# Negative-ion LC-MS metabolite survey of feces from control Sprague-Dawley rats

Fresh fecal pellets were collected from male Sprague-Dawley rats that received only the olive-oil vehicle by gavage. These animals were the healthy controls in a study of alpha-naphthyl isothiocyanate (ANIT)-induced cholestasis, a liver injury that blocks bile flow. Metabolites were extracted in methanol–water and profiled by untargeted reversed-phase LC-MS in negative ion mode.

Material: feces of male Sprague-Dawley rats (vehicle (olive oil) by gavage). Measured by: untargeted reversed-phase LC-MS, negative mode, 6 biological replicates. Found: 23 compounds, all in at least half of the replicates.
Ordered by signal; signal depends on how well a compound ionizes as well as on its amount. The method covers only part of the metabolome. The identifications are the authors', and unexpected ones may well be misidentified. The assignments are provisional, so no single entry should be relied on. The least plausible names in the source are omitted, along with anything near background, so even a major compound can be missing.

Enterolactone; 7-Ketodeoxycholic acid; Deoxyinosine; Glucuronic acid; 9-HODE; Riboflavin; Uric acid; LPC 16:0; 5-Hydroxyindoleacetic acid; gamma-Glu-Ala; Enterodiol; Hexadecanedioic acid; Phenylalanine; Xanthurenic acid; Ferulic acid; N-Acetylmethionine; LPC 18:0; Indolelactic acid; N-Acetylleucine; Xanthosine; Caffeic acid; Tryptophan; Kynurenic acid.

Among the strongest signals is enterolactone, a lignan-derived compound made by gut bacteria from plant material in the chow; enterodiol appears further down. The secondary bile acid 7-ketodeoxycholic acid also ranks near the top.